**Protein abundance in the distal part of Arabidopsis thaliana rosette leaf 7 [1-212 of 12546]**

Rosette leaf 7 was cut from 22-day-old Arabidopsis thaliana Col-0 plants before bolting, and its distal part, toward the tip, was sampled separately from the proximal blade and the petiole. The plants were grown under continuous light at 22 °C, and tissue was pooled from several plants. Leaf tips are typically the more mature region of a developing leaf.

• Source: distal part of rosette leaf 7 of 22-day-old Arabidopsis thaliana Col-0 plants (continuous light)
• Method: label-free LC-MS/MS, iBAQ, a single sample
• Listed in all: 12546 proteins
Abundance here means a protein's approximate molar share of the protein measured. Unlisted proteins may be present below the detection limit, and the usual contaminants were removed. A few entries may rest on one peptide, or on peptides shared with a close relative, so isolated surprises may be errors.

rbcL (Ribulose bisphosphate carboxylase large chain): 3.5%; RBCS-2B (Ribulose bisphosphate carboxylase small subunit 2B, chloroplastic): 1.8%; RCA (Ribulose bisphosphate carboxylase/oxygenase activase, chloroplastic): 1.3%; atpB (ATP synthase subunit beta, chloroplastic): 1%; psbB (Photosystem II CP47 reaction center protein): 0.86%; RBCS-1A (Ribulose bisphosphate carboxylase small subunit 1A, chloroplastic): 0.78%; BCA2 (Beta carbonic anhydrase 2, chloroplastic): 0.77%; psbC (Photosystem II CP43 reaction center protein): 0.73%; psbA (Photosystem II protein D1): 0.71%; psbD (Photosystem II D2 protein): 0.63%; atpA (ATP synthase subunit alpha, chloroplastic): 0.63%; TIP1-1 (Aquaporin TIP1-1): 0.6%; LHCA3 (Photosystem I chlorophyll a/b-binding protein 3-1, chloroplastic): 0.6%; PSBO1 (Oxygen-evolving enhancer protein 1-1, chloroplastic): 0.59%; GLP1 (Germin-like protein subfamily 3 member 1): 0.53%; LHCB5 (Chlorophyll a-b binding protein CP26, chloroplastic): 0.53%; psaC (Photosystem I iron-sulfur center): 0.49%; PGK1 (Phosphoglycerate kinase 1, chloroplastic): 0.49%; LHCB1.1: 0.48%; TIP1-2 (Aquaporin TIP1-2): 0.46%.
PSBP1 (Oxygen-evolving enhancer protein 2-1, chloroplastic): 0.46%; psbF (Cytochrome b559 subunit beta): 0.43%; At1g32060 (Phosphoribulokinase, chloroplastic): 0.42%; TKL-1 (Transketolase-1, chloroplastic): 0.42%; psbE (Cytochrome b559 subunit alpha): 0.41%; psaD1 (Photosystem I reaction center subunit II-1, chloroplastic): 0.41%; GLO1 (Glycolate oxidase 1): 0.4%; FBA2 (Fructose-bisphosphate aldolase 2, chloroplastic): 0.4%; DRT112 (Plastocyanin major isoform, chloroplastic): 0.4%; GAPB (Glyceraldehyde-3-phosphate dehydrogenase GAPB, chloroplastic): 0.39%; psbH (Photosystem II reaction center protein H): 0.39%; RBCS-1B (Ribulose bisphosphate carboxylase small subunit 1B, chloroplastic): 0.38%; TGG1 (Myrosinase 1): 0.37%; TGG2 (Myrosinase 2): 0.37%; MS1 (5-methyltetrahydropteroyltriglutamate--homocysteine methyltransferase 1): 0.36%; petA (Cytochrome f): 0.36%; GAPA1 (Glyceraldehyde-3-phosphate dehydrogenase GAPA1, chloroplastic): 0.35%; ESM1 (GDSL esterase/lipase ESM1): 0.33%; GAPC1 (Glyceraldehyde-3-phosphate dehydrogenase GAPC1, cytosolic): 0.33%; A1: 0.32%.
GSTF9 (Glutathione S-transferase F9): 0.32%; GGAT1 (Glutamate--glyoxylate aminotransferase 1): 0.32%; psaA (Photosystem I P700 chlorophyll a apoprotein A1): 0.32%; GDCST (Aminomethyltransferase, mitochondrial): 0.31%; GLN2 (Glutamine synthetase, chloroplastic/mitochondrial): 0.3%; SHM1 (Serine hydroxymethyltransferase 1, mitochondrial): 0.3%; RPS8A (Small ribosomal subunit protein eS8z): 0.3%; PSAF (Photosystem I reaction center subunit III, chloroplastic): 0.29%; psaB (Photosystem I P700 chlorophyll a apoprotein A2): 0.28%; LHCB6: 0.28%; CSP41B (Chloroplast stem-loop binding protein of 41 kDa b, chloroplastic): 0.28%; PSBQ1 (Oxygen-evolving enhancer protein 3-1, chloroplastic): 0.27%; CYP20-3 (Peptidyl-prolyl cis-trans isomerase CYP20-3, chloroplastic): 0.26%; RPS20A (Small ribosomal subunit protein uS10z/uS10x): 0.26%; APX1 (L-ascorbate peroxidase 1, cytosolic): 0.25%; LFNR1 (Ferredoxin--NADP reductase, leaf isozyme 1, chloroplastic): 0.25%; TUBB3: 0.25%; SAHH1 (Adenosylhomocysteinase 1): 0.24%; At3g55800 (Sedoheptulose-1,7-bisphosphatase, chloroplastic): 0.24%; BAS1 (2-Cys peroxiredoxin BAS1, chloroplastic): 0.24%.
LOX2 (Lipoxygenase 2, chloroplastic): 0.24%; At4g23670 (Bet v I/Major latex protein domain-containing protein): 0.24%; TUBA4: 0.24%; GLDP1 (Glycine dehydrogenase (decarboxylating) 1, mitochondrial): 0.23%; CAT2 (Catalase-2): 0.23%; TUFA (Elongation factor Tu, chloroplastic): 0.23%; atpF (ATP synthase subunit b, chloroplastic): 0.23%; LHCB4.2 (Chlorophyll a-b binding protein CP29.2, chloroplastic): 0.23%; RPL9B (Large ribosomal subunit protein uL6z/uL6y): 0.22%; ATPC1 (ATP synthase gamma chain 1, chloroplastic): 0.22%; CPN60A1 (Chaperonin 60 subunit alpha 1, chloroplastic): 0.22%; RPS17B (Small ribosomal subunit protein eS17y): 0.21%; HSP70-1 (Heat shock 70 kDa protein 1): 0.2%; At5g08690 (ATP synthase subunit beta-2, mitochondrial): 0.2%; At3g62290 (AT3G62290 protein): 0.2%; CYP18-4 (Peptidyl-prolyl cis-trans isomerase CYP18-4): 0.2%; CYP19-1 (Peptidyl-prolyl cis-trans isomerase CYP19-1): 0.2%; At1g53240 (Malate dehydrogenase 1, mitochondrial): 0.2%; CPN60B1 (Chaperonin 60 subunit beta 1, chloroplastic): 0.19%; petB (Cytochrome b6): 0.19%.
TCTP1 (Translationally-controlled tumor protein 1): 0.19%; PSAL (Photosystem I reaction center subunit XI, chloroplastic): 0.19%; CFBP1 (Fructose-1,6-bisphosphatase 1, chloroplastic): 0.19%; RPL14B (Large ribosomal subunit protein eL14y): 0.19%; ACT7 (Actin-7): 0.19%; At3g15360 (Thioredoxin M4, chloroplastic): 0.19%; GDH3 (Glycine cleavage system H protein 3, mitochondrial): 0.18%; CAT3 (Catalase-3): 0.18%; ADK1 (Adenosine kinase 1): 0.18%; At2g07698 (ATP synthase subunit alpha, mitochondrial): 0.18%; ATPD (ATP synthase subunit delta, chloroplastic): 0.18%; PSBS (Photosystem II 22 kDa protein, chloroplastic): 0.18%; PSAN (Photosystem I reaction center subunit N, chloroplastic): 0.18%; PGLP1A: 0.18%; CICDH (Cytosolic isocitrate dehydrogenase [NADP]): 0.18%; TIM (Triosephosphate isomerase, chloroplastic): 0.17%; ENO2 (Bifunctional enolase 2/transcriptional activator): 0.17%; NIT1 (Nitrilase 1): 0.17%; RPL23AB (Large ribosomal subunit protein uL23y): 0.17%; CLPC1 (Chaperone protein ClpC1, chloroplastic): 0.17%.
PSAK (Photosystem I reaction center subunit psaK, chloroplastic): 0.17%; PSAE1 (Photosystem I reaction center subunit IV A, chloroplastic): 0.17%; AGT1 (Serine--glyoxylate aminotransferase): 0.17%; CPN20 (20 kDa chaperonin, chloroplastic): 0.17%; RPP2A (Large ribosomal subunit protein P2z): 0.17%; CP31A (31 kDa ribonucleoprotein, chloroplastic): 0.17%; At5g02160 ((thale cress) hypothetical protein): 0.17%; METK3 (S-adenosylmethionine synthase 3): 0.17%; MDH1 (Malate dehydrogenase 1, cytoplasmic): 0.16%; HPR (Glycerate dehydrogenase HPR, peroxisomal): 0.16%; LOS1 (Elongation factor 2): 0.16%; PSAH1 (Photosystem I reaction center subunit VI-1, chloroplastic): 0.16%; PSBQ2 (Oxygen-evolving enhancer protein 3-2, chloroplastic): 0.16%; CTIMC (Triosephosphate isomerase, cytosolic): 0.16%; RPL11B (Large ribosomal subunit protein uL5y/uL5x/uL5w): 0.15%; AAC1 (ADP,ATP carrier protein 1, mitochondrial): 0.15%; RPL8C (Large ribosomal subunit protein uL2x): 0.15%; RPL30C (Large ribosomal subunit protein eL30x): 0.15%; petD (Cytochrome b6-f complex subunit 4): 0.15%; RPL5A (Large ribosomal subunit protein uL18z): 0.15%.
RPS4B (Small ribosomal subunit protein eS4y): 0.15%; THI1 (Thiamine thiazole synthase, chloroplastic): 0.15%; LHCB3 (Chlorophyll a-b binding protein 3, chloroplastic): 0.15%; CAS (Calcium sensing receptor, chloroplastic): 0.15%; RPL18C (Large ribosomal subunit protein eL18x): 0.15%; GER3 (Germin-like protein subfamily 3 member 3): 0.14%; At1g30230 (Elongation factor 1-delta 1): 0.14%; LHCA1 (Chlorophyll a-b binding protein 6, chloroplastic): 0.14%; atpE (ATP synthase epsilon chain, chloroplastic): 0.14%; METK4 (S-adenosylmethionine synthase 4): 0.14%; rps11 (Small ribosomal subunit protein uS11c): 0.14%; TRX3 (Thioredoxin H3): 0.14%; GSTU20 (Glutathione S-transferase U20): 0.14%; RPL27AB (Large ribosomal subunit protein uL15y): 0.14%; petC (Cytochrome b6-f complex iron-sulfur subunit, chloroplastic): 0.14%; ACT2 (Actin-2): 0.14%; At5g19510 (Elongation factor 1-beta 2): 0.13%; VHA-B1 (V-type proton ATPase subunit B1): 0.13%; RUB1 (Ubiquitin-NEDD8-like protein RUB1): 0.13%; GLU1 (Ferredoxin-dependent glutamate synthase 1, chloroplastic/mitochondrial): 0.13%.
CSP41A (Chloroplast stem-loop binding protein of 41 kDa a, chloroplastic): 0.13%; RPL28A (Large ribosomal subunit protein eL28z): 0.13%; ELF5A-2 (Eukaryotic translation initiation factor 5A-2): 0.13%; PRXIIE (Peroxiredoxin-2E, chloroplastic): 0.13%; BCA1 (Beta carbonic anhydrase 1, chloroplastic): 0.13%; RPSaA (Small ribosomal subunit protein uS2z): 0.13%; HSP70-6 (Heat shock 70 kDa protein 6, chloroplastic): 0.12%; PRF2 (Profilin-2): 0.12%; PTAC16 (Protein PLASTID TRANSCRIPTIONALLY ACTIVE 16, chloroplastic): 0.12%; RPS28A (Small ribosomal subunit protein eS28z/eS28y): 0.12%; DHAR1 (Glutathione S-transferase DHAR1, mitochondrial): 0.12%; HSP90-2 (Heat shock protein 90-2): 0.12%; RPL6B (Large ribosomal subunit protein eL6y): 0.12%; rpl14 (Large ribosomal subunit protein uL14c): 0.12%; RPL23A (Large ribosomal subunit protein uL14x/uL14z/uL14y): 0.12%; CHLP (Geranylgeranyl diphosphate reductase, chloroplastic): 0.12%; FLA8 (Fasciclin-like arabinogalactan protein 8): 0.12%; PMDH2 (Malate dehydrogenase 2, peroxisomal): 0.12%; RPS11A (Small ribosomal subunit protein uS17z): 0.12%; At4g32260 (ATPase b'-subunit): 0.11%.
RPL15A (Large ribosomal subunit protein eL15z): 0.11%; PIP1-2 (Aquaporin PIP1-2): 0.11%; RPS9B (Small ribosomal subunit protein uS4z): 0.11%; VHA-A (V-type proton ATPase catalytic subunit A): 0.11%; RPL12C (Large ribosomal subunit protein bL12cx): 0.11%; RPL4D (Large ribosomal subunit protein uL4y): 0.11%; ARP1 (Large ribosomal subunit protein uL3z): 0.11%; RPL18AB (Large ribosomal subunit protein eL20y): 0.11%; RPL1 (Large ribosomal subunit protein uL1c): 0.11%; FTSH2 (ATP-dependent zinc metalloprotease FTSH 2, chloroplastic): 0.11%; NDK1 (Nucleoside diphosphate kinase 1): 0.11%; RPI3 (Probable ribose-5-phosphate isomerase 3, chloroplastic): 0.11%; RPS24B (Small ribosomal subunit protein eS24y): 0.11%; CPEFG (Elongation factor G, chloroplastic): 0.11%; LTP1 (Non-specific lipid-transfer protein 1): 0.11%; RPS27AB (Ubiquitin-ribosomal protein eS31y fusion protein): 0.11%; FBA8 (Fructose-bisphosphate aldolase 8, cytosolic): 0.11%; VHA-c3: 0.1%; RPS3B (Small ribosomal subunit protein uS3y): 0.1%; HEMC (Porphobilinogen deaminase, chloroplastic): 0.1%.
RPS1 (Small ribosomal subunit protein bS1c): 0.1%; RPL26A (Large ribosomal subunit protein uL24z): 0.1%; RPS2C (Small ribosomal subunit protein uS5x): 0.1%; rps3 (Small ribosomal subunit protein uS3c): 0.1%; CP29B (RNA-binding protein CP29B, chloroplastic): 0.1%; RPL32A (Large ribosomal subunit protein eL32z): 0.1%; rpl2-A (Large ribosomal subunit protein uL2cz/uL2cy): 0.1%; RPS6B (Small ribosomal subunit protein eS6y): 0.099%; VDAC1 (Mitochondrial outer membrane protein porin 1): 0.098%; RPL3A (Large ribosomal subunit protein uL3c): 0.098%; rps4 (Small ribosomal subunit protein uS4c): 0.097%; LHCB4.1 (Chlorophyll a-b binding protein CP29.1, chloroplastic): 0.096%; BIP2 (Heat shock 70 kDa protein BIP2): 0.096%; GSTF2 (Glutathione S-transferase F2): 0.096%; At1g07660 (Histone H4): 0.096%; GSA2 (Glutamate-1-semialdehyde 2,1-aminomutase 2, chloroplastic): 0.096%; TRXM2 (Thioredoxin M2, chloroplastic): 0.095%; At1g57720 (Probable elongation factor 1-gamma 2): 0.095%; RPS14C (Small ribosomal subunit protein uS11x): 0.095%; RPS13B (Small ribosomal subunit protein uS15y): 0.095%.
PORB (Protochlorophyllide reductase B, chloroplastic): 0.094%; RPL37AC (Large ribosomal subunit protein eL43y): 0.094%; CYP18-3 (Peptidyl-prolyl cis-trans isomerase CYP18-3): 0.094%; LPD1 (Dihydrolipoyl dehydrogenase 1, mitochondrial): 0.094%; FBA1 (Fructose-bisphosphate aldolase 1, chloroplastic): 0.094%; RBG7 (Glycine-rich RNA-binding protein 7): 0.092%; RPL6 (Large ribosomal subunit protein uL6c): 0.092%; DGR2 (Protein DUF642 L-GALACTONO-1,4-LACTONE-RESPONSIVE GENE 2): 0.092%; OASB (Cysteine synthase, chloroplastic/chromoplastic): 0.092%; RPL9 (Large ribosomal subunit protein bL9c): 0.091%; RPL15 (Large ribosomal subunit protein uL15c): 0.091%; RPS5A (Small ribosomal subunit protein uS7z): 0.091%.

Rubisco subunits and activase are most abundant, followed by photosystem cores, Calvin cycle enzymes and carbonic anhydrase BCA2. Photorespiratory enzymes (GLO1, GGAT1, SHM1, GDCST) and chloroplast glutamine synthetase GLN2 also rank highly, as expected for a fully photosynthetic blade.